== PE 18:3_18:3 ==

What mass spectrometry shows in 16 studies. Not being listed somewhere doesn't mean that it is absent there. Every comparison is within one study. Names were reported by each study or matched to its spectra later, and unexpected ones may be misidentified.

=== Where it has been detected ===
root (Arabidopsis thaliana) — 2 studies
shoot (Arabidopsis thaliana) — 2 studies
rosette (Arabidopsis thaliana) — 1 study
wing (Bombyx mori) — 1 study
whole larva (Bombyx mori) — 1 study
root (Brassica rapa) — 1 study
seed (Camellia weiningensis) — 1 study
cultured cells (Candida albicans) — 1 study
whole adult (Drosophila melanogaster) — 1 study
root (Fragaria x ananassa) — 1 study
fruit (Fragaria × ananassa) — 1 study
shoot (Secale cereale) — 1 study
larva (Thitarodes xiaojinensis) — 1 study
larva (Thitarodes xiaojinensis with Ophiocordyceps sinensis) — 1 study
berry (Vitis vinifera) — 1 study
leaf (Zea mays) — 1 study

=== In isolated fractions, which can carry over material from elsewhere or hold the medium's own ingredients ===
flight muscle, mitochondria (Drosophila melanogaster) — 1 study

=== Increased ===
tunicamycin (100 ng/ml) vs DMSO, wild type — roots of 14-day-old Arabidopsis thaliana seedlings grown in vitro — 1.6x (n=6)
tunicamycin (100 ng/ml) vs DMSO, ire1a ire1b double mutant — roots of 14-day-old Arabidopsis thaliana seedlings grown in vitro — 1.6x (n=6)
tunicamycin (100 ng/ml) vs DMSO, IRE1A-complemented double mutant — roots of 14-day-old Arabidopsis thaliana seedlings grown in vitro — 1.7x (n=6)